**Membrane lipids in human SU-DHL-6 lymphoma cells after imidazole ketone erastin versus vehicle**

SU-DHL-6 is a human diffuse large B cell lymphoma line. Imidazole ketone erastin (IKE) blocks system xc-, the cystine-glutamate antiporter. Cells starved of cystine run short of glutathione, lipid peroxides build up in their membranes, and the cells die by ferroptosis. Cells were given 500 nM IKE or DMSO vehicle for 24 h, and their lipid extracts were profiled by liquid chromatography-mass spectrometry in negative ion mode.

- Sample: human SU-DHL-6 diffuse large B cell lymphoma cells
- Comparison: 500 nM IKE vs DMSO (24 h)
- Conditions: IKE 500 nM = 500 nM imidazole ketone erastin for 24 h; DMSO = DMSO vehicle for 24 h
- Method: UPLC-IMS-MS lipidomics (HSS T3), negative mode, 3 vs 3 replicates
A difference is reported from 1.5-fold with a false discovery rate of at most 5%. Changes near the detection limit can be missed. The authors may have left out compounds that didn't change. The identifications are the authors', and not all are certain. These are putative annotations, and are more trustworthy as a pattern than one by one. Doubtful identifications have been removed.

Of 12 compounds compared, none was higher and 2 lower in “IKE 500 nM” than in “DMSO”.

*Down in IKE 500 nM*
- LPC 16:0; 1.7x, 3/3 agree, q=0.005
- PC 16:0_22:6; 1.7x, 3/3 agree, q=0.007

Both lipids that fell after IKE are phosphatidylcholine species: a docosahexaenoyl-containing PC and the lysophospholipid LPC 16:0. Polyunsaturated chains like docosahexaenoate are the preferred targets of lipid peroxidation. The survey covered only a small set of annotated lipids, so most membrane lipids were not assessed.